## Maltopentaose

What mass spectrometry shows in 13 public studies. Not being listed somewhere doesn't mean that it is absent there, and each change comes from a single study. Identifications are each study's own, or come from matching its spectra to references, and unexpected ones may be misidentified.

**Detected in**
* liver (Mus musculus)  3 studies
* cecal contents (Mus musculus)  2 studies
* feces (Mus musculus)  2 studies
* whole body (Drosophila melanogaster)  1 study
* glioblastoma xenograft (Homo sapiens with Mus musculus)  1 study
* gastrocnemius muscle (Mus musculus)  1 study
* intestinal contents (Mus musculus)  1 study
* intestinal contents (Mus musculus with Escherichia coli)  1 study
* placenta (Mus musculus)  1 study

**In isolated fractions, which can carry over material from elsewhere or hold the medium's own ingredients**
* cultured cells, culture medium (Streptomyces sp. HU2014)  1 study

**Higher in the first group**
* cecal contents of male mice with DSS-induced colitis; gliadin gavage vs vehicle, both with DSS colitis: 2.8-fold (n=6)
* bodies (thorax and abdomen) of adult male Drosophila melanogaster (w1118CS); refed with glucose (1 h) vs fasted, on control diet: 1.7-fold (n=5)